# Stearoyl ethanolamide

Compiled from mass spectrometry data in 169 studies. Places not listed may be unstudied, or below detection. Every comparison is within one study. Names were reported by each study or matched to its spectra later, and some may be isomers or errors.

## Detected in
  feces (Mus musculus); 22 studies
  feces (Homo sapiens); 13 studies
  blood serum (Mus musculus); 10 studies
  liver (Mus musculus); 8 studies
  cecal contents (Mus musculus); 7 studies
  blood plasma (Homo sapiens); 6 studies
  colon contents (Mus musculus); 6 studies
  brain (Mus musculus); 6 studies
  blood plasma (Mus musculus); 5 studies
  colon (Mus musculus); 4 studies
  blood serum (Homo sapiens); 3 studies
  intestinal contents (Mus musculus); 3 studies
  hippocampus (Mus musculus); 3 studies
  heart (Mus musculus); 3 studies
  blood serum (Rattus norvegicus); 3 studies
  blood plasma (Bos taurus); 2 studies
  gastrocnemius muscle (Mus musculus); 2 studies
  cerebral cortex (Mus musculus); 2 studies
  quadriceps muscle (Mus musculus); 2 studies
  jejunal mucosa (Anas platyrhynchos); 1 study
  skin (Anas platyrhynchos); 1 study
  feces (Andrias davidianus); 1 study
  feces (Bos taurus); 1 study
  blood serum (Bos taurus); 1 study
  blood serum (Capra hircus); 1 study
  feces (Cervus elaphus); 1 study
  antler tip mesenchyme (Cervus nippon); 1 study
  feces (Felis catus); 1 study
  cecal contents (Gallus gallus); 1 study
  jejunal contents (Gallus gallus); 1 study
  subcutaneous adipose tissue (Gallus gallus domesticus); 1 study
  nasal cavity (Homo sapiens); 1 study
  liver (Homo sapiens); 1 study
  colon (Homo sapiens); 1 study
  colorectal tumor (Homo sapiens); 1 study
  bronchoalveolar lavage fluid (Homo sapiens with Mycoplasma pneumoniae); 1 study
  colostrum (Homo sapiens); 1 study
  diabetic foot ulcer (Homo sapiens with Staphylococcus aureus); 1 study
  saliva (Homo sapiens); 1 study
  breast milk (Homo sapiens); 1 study
  adipose tissue (Homo sapiens); 1 study
  786-O xenograft tumor (Homo sapiens with Mus musculus); 1 study
  gastric cancer cell lines (Homo sapiens); 1 study
  AGS cells (Homo sapiens with Helicobacter pylori); 1 study
  AGS cells (Homo sapiens with Helicobacter pylori with Latilactobacillus sakei); 1 study
  AGS cells (Homo sapiens); 1 study
  corneal epithelial cells (Homo sapiens); 1 study
  corneal epithelial cells (Homo sapiens with Panax notoginseng); 1 study
  breast (Homo sapiens); 1 study
  bronchial epithelial lining fluid (Homo sapiens); 1 study
  Ramos cells (Homo sapiens); 1 study
  skin (Homo sapiens); 1 study
  patient-derived xenograft tumor (Homo sapiens with Mus musculus); 1 study
  breast tumor (Homo sapiens); 1 study
  meconium (Homo sapiens); 1 study
  leukocytes (Homo sapiens); 1 study
  MCF-7 cells (Homo sapiens); 1 study
  MDA-MB-231 cells (Homo sapiens); 1 study
  activated T cells (Homo sapiens); 1 study
  glioblastoma xenograft (Homo sapiens with Mus musculus); 1 study
  pancreas (Homo sapiens); 1 study
  Panc 10.05 cells (Homo sapiens); 1 study
  intestinal contents (Micropterus salmoides); 1 study
  cecal contents (Mus musculus with Clostridioides difficile); 1 study
  lung (Mus musculus); 1 study
  chondrocytes (Mus musculus); 1 study
  enthesis interstitial fluid (Mus musculus); 1 study
  tumor-associated macrophages (Mus musculus); 1 study
  oral squamous cell carcinoma (Mus musculus); 1 study
  feces (Mus musculus with Rhizopus microsporus); 1 study
  frontal lobe (Mus musculus); 1 study
  4T1 tumor (Mus musculus); 1 study
  MSIE cells (Mus musculus); 1 study
  C2C12 cells (Mus musculus); 1 study
  intestine (Mus musculus); 1 study
  left ventricle (Mus musculus); 1 study
  gut contents (Mus musculus); 1 study
  stomach (Mus musculus); 1 study
  kidney (Mus musculus); 1 study
  lens (Mus musculus); 1 study
  lens fiber cells (Mus musculus); 1 study
  epididymal white adipose tissue (Mus musculus); 1 study
  skeletal muscle (Mus musculus); 1 study
  visceral white adipose tissue (Mus musculus); 1 study
  prostate (Mus musculus); 1 study
  placenta (Mus musculus); 1 study
  fetal serum (Mus musculus); 1 study
  embryonic fibroblasts (Mus musculus); 1 study
  skin (Mus musculus); 1 study
  striatum (Mus musculus); 1 study
  liver (Oncorhynchus mykiss); 1 study
  abdominal aorta (Oryctolagus cuniculus); 1 study
  grain (Oryza sativa); 1 study
  feces (Panthera tigris altaica); 1 study
  cecal content (Rattus norvegicus); 1 study
  liver (Rattus norvegicus); 1 study
  intestinal contents (Rattus norvegicus); 1 study
  feces (Rattus norvegicus); 1 study
  intestinal contents (Siniperca chuatsi); 1 study
  jejunum (Sus scrofa); 1 study
  heart (Sus scrofa); 1 study
  feces (Trachemys scripta elegans); 1 study
  facial skin (microbial community with Mus musculus); 1 study

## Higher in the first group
  10 mM lactic acid vs control medium (12 days) — human T cells expanded in culture from peripheral blood mononuclear cells after anti-CD3/CD28 activation — 1.6× (n=4)
  acute GvHD onset vs no GvHD, both after allogeneic stem cell transplant — EDTA blood plasma of adults — 1.7× (n=12)
  transplant recipients at acute GvHD onset vs healthy sibling donors — EDTA blood plasma of adults — 2.1× (n=12)
  high-fat diet vs control diet, both wild type — blood serum of 24-week-old FVB mice — 1.6× (n=6)
  high-fat diet vs control diet, both Hi-MYC — blood serum of 24-week-old FVB mice — 1.5× (n=6)
  stroke ipsilateral vs sham, 1 day — brain tissue (cortex, hippocampus and thalamus) of male C57BL/6J mice — 6.4× (n=6)
  DSS-induced colitis vs healthy control — colon tissue of male C57BL/6 mice — 2.7× (n=6)
  non-absorbable antibiotics vs saline, both after total lung irradiation — feces of mice — 4.2× (n=6)
  fecal microbiota transplantation vs saline, both after total lung irradiation — feces of mice — 4.3× (n=6)
  Hi-MYC vs wild type, both on high-fat diet — dorsolateral prostate lobes of 24-week-old FVB mice — 1.8× (n=6)
  embryonic day 27 vs embryonic day 21 — skin of female Yulin black duck embryos — 2× (n=6)
  acute wound edge day 7 vs unwounded skin — skin biopsies from the lower leg of older human adults — 7.5× (n=13)
  acute wound edge day 7 vs day 1 — skin biopsies from the lower leg of older human adults — 11× (n=13)
  chronic venous ulcer edge vs unwounded skin — skin biopsies from the lower leg of older human adults — 3.9× (n=9)

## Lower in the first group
  4 h time-restricted feeding (fasted overnight) vs ad libitum feeding (not fasted) — blood serum of 87-week-old female C57BL/6J mice — 1.5× (n=7)
  LPS+OVA airway inflammation vs PBS control, females — caecal contents of juvenile BALB/c mice — 1.6× (n=5)
  non-fermented celery juice (4 weeks) vs untreated, both diabetic — colonic contents of male C57BL/6J mice — 2.7× (n=7)
  antibiotic cocktail vs none, both with DHA — colonic contents of mice — 1.5× (n=6)
  antibiotic cocktail vs none, both with EPA — colonic contents of mice — 2.1× (n=6)
  ampicillin vs none, both with DHA — colonic contents of mice — 1.9× (n=6)
  ampicillin vs none, both with EPA — colonic contents of mice — 1.6× (n=6)
  metronidazole vs none, both with DHA — colonic contents of mice — 2.3× (n=6)
  antibiotic treatment vs untreated — feces of female C57BL/6J mice — 4.5× (n=8)
  acute wound edge day 1 vs unwounded skin — skin biopsies from the lower leg of older human adults — 1.6× (n=13)

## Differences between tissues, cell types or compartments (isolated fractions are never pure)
  ipsilateral vs contralateral hemisphere, 1 day after stroke — brain tissue (cortex, hippocampus and thalamus) of male C57BL/6J mice — 4.5× higher (n=7)